# gamma-Glu-His

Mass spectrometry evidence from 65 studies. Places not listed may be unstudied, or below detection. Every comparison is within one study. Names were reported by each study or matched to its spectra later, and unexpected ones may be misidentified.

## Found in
* blood plasma (Homo sapiens) — 13 studies
* blood serum (Mus musculus) — 7 studies
* blood serum (Homo sapiens) — 6 studies
* feces (Homo sapiens) — 5 studies
* urine (Homo sapiens) — 3 studies
* blood plasma (Mus musculus) — 3 studies
* head (Drosophila melanogaster) — 2 studies
* feces (Mus musculus) — 2 studies
* liver (Mus musculus) — 2 studies
* brain (Mus musculus) — 2 studies
* leaf (Amaranthus caudatus) — 1 study
* seed (Amaranthus caudatus) — 1 study
* seed (Amaranthus hypochondriacus) — 1 study
* taproot (Beta vulgaris) — 1 study
* whole body (Drosophila melanogaster) — 1 study
* HEK293 cells (Homo sapiens) — 1 study
* colostrum (Homo sapiens) — 1 study
* AGS cells (Homo sapiens) — 1 study
* nasal lavage fluid (Homo sapiens) — 1 study
* breast milk (Homo sapiens) — 1 study
* skin (Homo sapiens) — 1 study
* patient-derived xenograft tumor (Homo sapiens with Mus musculus) — 1 study
* breast tumor (Homo sapiens) — 1 study
* meconium (Homo sapiens) — 1 study
* glioblastoma xenograft (Homo sapiens with Mus musculus) — 1 study
* pancreas (Homo sapiens) — 1 study
* Panc 10.05 cells (Homo sapiens) — 1 study
* ISE6 cells (Ixodes scapularis) — 1 study
* ISE6 cells (Ixodes scapularis with Anaplasma phagocytophilum) — 1 study
* ISE6 cells (Ixodes scapularis with Borrelia burgdorferi) — 1 study
* ISE6 cells (Ixodes scapularis with Rickettsia buchneri) — 1 study
* seed (Medicago truncatula) — 1 study
* intestine (Mus musculus) — 1 study
* lung (Mus musculus) — 1 study
* prostate (Mus musculus) — 1 study
* placenta (Mus musculus) — 1 study
* fetal serum (Mus musculus) — 1 study
* cecal contents (Mus musculus) — 1 study
* quadriceps muscle (Mus musculus) — 1 study
* striatum (Mus musculus) — 1 study
* heart (Mus musculus) — 1 study
* grain (Oryza sativa) — 1 study
* blood serum (Rattus norvegicus) — 1 study
* cultured cells (Saccharomyces cerevisiae) — 1 study
* blood serum (Sus scrofa) — 1 study
* heart (Sus scrofa) — 1 study
* supragingival dental plaque (microbial community with Homo sapiens) — 1 study

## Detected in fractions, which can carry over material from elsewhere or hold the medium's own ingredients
* MSIE cells, culture medium (Mus musculus) — 1 study

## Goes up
* feces of female C57BL/6J mice; antibiotic treatment vs untreated: 2.1x (n=8)
* taproots of greenhouse-grown sugarbeet (Beta vulgaris) plants; 120 d storage at 12 °C vs at harvest: 4x (n=6)
* urine (spot and 24-h) of adults in an inpatient feeding trial; ultra-processed diet vs unprocessed diet (2 weeks each, crossover): 1.7x (n=20)

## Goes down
* heads of adult male Drosophila melanogaster (w1118CS); high sugar diet (7 days) vs control diet, both refed with glucose: 1.8x (n=5)
* pancreatic tissue from patients with pancreatic ductal adenocarcinoma; PDAC tumor vs non-tumor pancreatic tissue: 2.5x (n=33)
* skin biopsies from the lower leg of older human adults; acute wound edge day 1 vs unwounded skin: 3.5x (n=13)
* skin biopsies from the lower leg of older human adults; acute wound edge day 7 vs unwounded skin: 7.2x (n=13)
* skin biopsies from the lower leg of older human adults; chronic venous ulcer edge vs unwounded skin: 15x (n=9)
* Toxoplasma gondii RH tachyzoites grown in human foreskin fibroblasts and harvested at room temperature; Kelch13/EPS15/PPG1 triple knockdown vs parental TIR1, both 36 h auxin: 2.8x (n=5)
* bodies (thorax and abdomen) of adult male Drosophila melanogaster (w1118CS); high sugar diet (7 days) vs control diet, both refed with glucose: 1.8x (n=5)